Title: Gly-Ala

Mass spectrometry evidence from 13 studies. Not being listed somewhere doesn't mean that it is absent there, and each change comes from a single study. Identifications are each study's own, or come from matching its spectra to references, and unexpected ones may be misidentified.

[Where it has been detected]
- intestinal contents (Larimichthys crocea) | 2 studies
- feces (Mus musculus) | 2 studies
- whole body (Anopheles coluzzii with Plasmodium falciparum) | 1 study
- midgut (Bombyx mori) | 1 study
- seed (Chenopodium album) | 1 study
- seed (Chenopodium formosanum) | 1 study
- seed (Chenopodium quinoa) | 1 study
- cultured cells (Escherichia coli) | 1 study
- cecal contents (Mus musculus) | 1 study
- longissimus dorsi muscle (Ovis aries) | 1 study
- cecal contents (Rattus norvegicus) | 1 study
- cultured cells (Staphylococcus aureus) | 1 study
- forest soil (microbial community) | 1 study